== Monostearin ==

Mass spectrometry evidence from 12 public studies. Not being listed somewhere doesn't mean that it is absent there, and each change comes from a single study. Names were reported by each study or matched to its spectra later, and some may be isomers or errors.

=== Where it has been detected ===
- blood plasma (Homo sapiens) | 2 studies
- sperm (Bos javanicus) | 1 study
- mammary gland (Bos taurus) | 1 study
- nasal mucus (Homo sapiens) | 1 study
- whole plant (Lemna aequinoctialis) | 1 study
- Th1 cells (Mus musculus) | 1 study
- blood serum (Mus musculus) | 1 study
- feces (Mus musculus) | 1 study
- colon contents (Mus musculus) | 1 study
- liver (Sus scrofa) | 1 study
- agricultural soil (microbial community) | 1 study